**Compounds identified in the polar extract of potato tubers by GC-MS**

Tubers of three potato (Solanum tuberosum) cultivars, White Lady, Hópehely and Désirée, were collected from ungrafted plants, self-grafted plants and plants grafted with a tomato scion. The aqueous phase of a methanol-chloroform-water extract of the tuber flesh was methoximated and silylated, then analysed by gas chromatography-mass spectrometry with electron ionization. Asparagine in tubers matters for food quality because, together with reducing sugars, it forms acrylamide during frying.

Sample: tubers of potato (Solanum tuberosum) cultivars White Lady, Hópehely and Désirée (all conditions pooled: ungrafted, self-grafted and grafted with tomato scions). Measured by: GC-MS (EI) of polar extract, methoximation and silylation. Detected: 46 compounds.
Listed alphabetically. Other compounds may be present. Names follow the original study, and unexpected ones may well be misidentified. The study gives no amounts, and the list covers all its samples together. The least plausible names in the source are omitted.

- 2-Oxoglutaric acid
- Asparagine
- Aspartic acid
- beta-Alanine
- Caffeic acid
- cis-Aconitic acid
- Citric acid
- Ethanolamine
- Fructose
- Fructose 6-phosphate
- Fumaric acid
- GABA
- Galactinol
- Glucose
- Glucose 6-phosphate
- Glutamic acid
- Glutamine
- Glyceric acid
- Glycine
- Glycolic acid
- Inositol 1-phosphate
- Isocitric acid
- Isoleucine
- Leucine
- Lysine
- Malic acid
- Methionine
- myo-Inositol
- Oleic acid
- Ornithine
- Oxalic acid
- Palmitic acid
- Phenylalanine
- Phosphate
- Phosphoethanolamine
- Proline
- Putrescine
- Pyroglutamic acid
- Serine
- Sucrose
- Threonic acid
- Threonine
- Tryptophan
- Tyrosine
- Urea
- Valine

The list covers central metabolism. It includes the sugars sucrose, glucose and fructose, the hexose phosphates, and the tricarboxylic acid cycle intermediates citrate, cis-aconitate, isocitrate, 2-oxoglutarate, fumarate and malate. Most protein amino acids are present, together with GABA, ornithine and putrescine. Galactinol, myo-inositol and caffeic acid are also listed.